**Positive-mode lipidome of wild-type male mouse liver**

Whole liver from wild-type male mice was profiled as a reference group in a study of sex differences in hepatic lipid metabolism. Lipids were extracted with MTBE, separated by C18 reversed-phase chromatography, and detected in positive ion mode, which favours phosphatidylcholines, glycerolipids, cholesteryl esters and acylcarnitines.

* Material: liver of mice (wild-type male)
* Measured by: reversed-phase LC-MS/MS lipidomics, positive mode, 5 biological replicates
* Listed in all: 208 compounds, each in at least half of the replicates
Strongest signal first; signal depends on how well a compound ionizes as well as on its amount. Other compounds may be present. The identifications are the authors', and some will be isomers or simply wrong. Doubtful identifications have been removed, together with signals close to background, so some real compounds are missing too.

rank	compound	found_in
1	PC 16:0_18:1	5/5
2	PC 16:0_20:4	5/5
3	PC 16:0_22:6	5/5
4	PC 18:0_18:2	5/5
5	PC 18:0_20:4	5/5
6	TG 16:0_18:1_18:2	5/5
7	PC 18:1_18:2	5/5
8	PE 18:0_20:4	5/5
9	TG 16:1_18:1_18:2	5/5
10	TG 16:0_18:0_18:2	5/5
11	PC 18:0_22:6	5/5
12	PC 18:1_22:6	5/5
13	PC 16:0_16:0	5/5
14	PC 16:0_16:1	5/5
15	PC 18:0_20:3	5/5
16	PE 38:6	5/5
17	PC 16:1_18:2	5/5
18	PE 16:0_20:4	5/5
19	PC 18:0_18:1	5/5
20	SM 18:1;O2/22:0	5/5
21	TG 18:1_18:1_18:2	5/5
22	SM 18:1;O2/24:1	5/5
23	TG 16:0_16:1_18:1	5/5
24	TG 18:1_18:2_18:2	5/5
25	DG 18:1_18:2	5/5
26	TG 16:0_16:1_18:2	5/5
27	TG 18:0_18:1_18:2	5/5
28	DG 16:0_18:2	5/5
29	PE 16:0_18:2	5/5
30	SM 18:1;O2/24:0	5/5
31	LPC 16:0	5/5
32	SM 18:1;O2/16:0	5/5
33	PE 18:0_18:2	5/5
34	TG 16:0_16:0_18:1	5/5
35	PC 16:1_20:4	5/5
36	PE 40:6	5/5
37	PE 18:1_18:2	5/5
38	PC 17:0_18:2	5/5
39	TG 18:1_18:2_18:3	5/5
40	TG 16:0_18:2_18:3	5/5
41	LPC 18:0	5/5
42	PC 16:1_22:6	5/5
43	TG 16:0_18:2_22:6	5/5
44	PC 17:0_20:4	5/5
45	PC 16:0_18:0	5/5
46	TG 16:0_18:1_22:6	5/5
47	PE 18:1_22:6	5/5
48	PC 15:0_18:2	5/5
49	TG 16:0_18:1_20:1	5/5
50	DG 16:0_18:1	5/5
51	SM 18:1;O2/23:0	5/5
52	TG 16:0_18:1_22:5	5/5
53	TG 18:1_18:2_20:1	5/5
54	Cer 18:1;O2/24:1	5/5
55	DG 18:0_20:4	5/5
56	DG 16:1_18:2	5/5
57	PC 18:0_22:5	5/5
58	TG 18:1_18:2_20:2	5/5
59	TG 16:0_18:0_18:1	5/5
60	CL 36:4_36:4	5/5
61	TG 16:1_16:1_18:2	5/5
62	TG 14:0_16:0_18:1	5/5
63	PC O-16:0_20:4	5/5
64	TG 18:1_18:2_22:6	5/5
65	SM 18:1;O2/20:0	5/5
66	PE 16:0_18:1	5/5
67	TG 14:0_16:0_18:2	5/5
68	PE P-16:0_20:4	5/5
69	DG 16:0_22:6	5/5
70	PC 18:0_20:2	5/5
71	PC 14:0_20:4	5/5
72	PE 16:0_22:5	5/5
73	Cer 18:1;O2/24:0	5/5
74	SM 18:1;O2/18:0	5/5
75	PC O-16:0_16:0	5/5
76	TG 18:2_18:2_18:3	5/5
77	Cer 18:1;O2/22:0	5/5
78	PC 15:0_20:4	5/5
79	PI 36:4	5/5
80	PE 18:0_20:3	5/5
81	TG 18:1_18:1_22:6	5/5
82	PC 18:0_22:4	5/5
83	PC 15:0_22:6	5/5
84	DG 18:2_22:6	5/5
85	DG 18:1_22:6	5/5
86	TG 18:1_18:2_22:4	5/5
87	PE P-18:0_20:4	5/5
88	TG 18:2_18:2_22:6	5/5
89	PE P-16:0_22:6	5/5
90	PC 17:0_18:1	5/5
91	PI 38:3	5/5
92	PC 14:0_16:0	5/5
93	PC 14:0_22:6	5/5
94	LPC 18:1	5/5
95	TG 14:0_16:1_18:2	5/5
96	PS 38:6	5/5
97	PC O-18:0_20:4	5/5
98	PE 18:0_18:1	5/5
99	PE P-18:0_22:6	5/5
100	LPC 18:2	5/5
101	PC O-16:0_18:2	5/5
102	TG 16:1_18:2_22:6	5/5
103	PI 36:2	5/5
104	PI 34:2	5/5
105	CL 36:3_36:4	5/5
106	PE 18:0_22:4	5/5
107	PC O-16:0_22:6	5/5
108	PE 18:0_22:5	5/5
109	PC O-18:0_22:6	5/5
110	SM 18:0;O2/16:0	5/5
111	PC 17:0_22:6	5/5
112	DG 16:0_16:1	5/5
113	HexCer 18:1;O2/22:0	5/5
114	Coenzyme Q9	5/5
115	PC 18:0_18:0	5/5
116	CAR 18:1	5/5
117	DG 18:0_22:6	5/5
118	LPE 18:0	5/5
119	TG 14:0_16:0_16:1	5/5
120	CE 18:1	5/5
121	PC 14:0_16:1	5/5
122	HexCer 18:1;O2/24:1	5/5
123	LPE 16:0	5/5
124	SM 40:0;O2	5/5
125	HexCer 18:1;O2/24:0	5/5
126	PI 40:6	5/5
127	Cer 18:1;O2/20:0	5/5
128	TG 18:1_20:4_22:6	5/5
129	BMP 18:2_22:6	5/5
130	Cer 18:1;O2/16:0	5/5
131	CAR 18:2	5/5
132	TG 18:2_18:3_22:6	5/5
133	BMP 22:6_22:6	5/5
134	BMP 18:1_22:6	5/5
135	CE 22:6	5/5
136	PE P-18:0_18:2	5/5
137	TG 16:0_22:6_22:6	5/5
138	BMP 18:1_18:2	5/5
139	PI 38:6	5/5
140	LPE 20:4	5/5
141	LPC 16:1	5/5
142	HexCer 18:1;O2/16:0	5/5
143	CE 20:4	5/5
144	PE P-16:0_18:2	5/5
145	LPE 22:6	5/5
146	Cer 18:0;O2/22:0	5/5
147	VAE 16:0	5/5
148	PE P-16:0_18:1	5/5
149	HexCer 18:1;O2/23:0	5/5
150	PS 38:4	5/5
151	LPC 17:0	5/5
152	CL 36:2_36:4	5/5
153	Cer 18:1;O2/23:0	5/5
154	LPC 20:4	5/5
155	PI 38:5	5/5
156	CAR 18:0	5/5
157	LPC 20:0	5/5
158	LPC 20:1	5/5
159	Cer 18:0;O2/24:0	5/5
160	BMP 18:2_18:2	5/5
161	LPC 22:6	5/5
162	Cer 18:1;O2/18:0	5/5
163	DG 16:0_16:0	5/5
164	BMP 18:1_18:1	5/5
165	Cer 18:0;O2/16:0	5/5
166	LPC 22:5	5/5
167	HexCer 18:1;O2/20:0	5/5
168	TG 18:2_22:6_22:6	5/5
169	CE 18:2	5/5
170	CAR 16:1	5/5
171	PI 34:1	5/5
172	PI 36:3	5/5
173	PE P-18:0_18:1	5/5
174	LPC 22:0	5/5
175	LPE 18:2	5/5
176	BMP 20:4_22:6	5/5
177	SPB 18:1;O2	5/5
178	BMP 18:1_20:4	5/5
179	LPC 18:3	5/5
180	CAR 14:0	5/5
181	LPC 20:3	5/5
182	LPC O-16:0	5/5
183	LPC 15:0	5/5
184	LPC O-18:0	5/5
185	LPC 22:4	5/5
186	PI 36:1	5/5
187	LPC 20:2	5/5
188	LPC 20:5	5/5
189	TG 18:2_22:5_22:6	5/5
190	SPB 18:0;O2	5/5
191	CAR 8:0	5/5
192	CAR 6:0	5/5
193	LPE 16:1	5/5
194	LPE O-18:1	5/5
195	LPC 14:0	5/5
196	CAR 4:0	5/5
197	CL 36:2_36:3	5/5
198	CAR 10:0	5/5
199	LPC O-18:1	5/5
200	CAR 12:0	5/5
201	HexCer 18:1;O2/18:0	4/5
202	LPE 18:1	5/5
203	LPE 20:3	5/5
204	LPE 22:5	5/5
205	CAR 14:1	5/5
206	CAR 16:0	5/5
207	CAR 5:0	5/5
208	LPE 20:5	5/5

Phosphatidylcholines with palmitate or stearate paired with oleate, linoleate, arachidonate or docosahexaenoate are the strongest signals, followed by mixed-chain triacylglycerols. Coenzyme Q9, the predominant ubiquinone in mice, and retinyl palmitate are also detected. Signal strength differs between lipid classes, so ranks across classes are not a guide to amounts.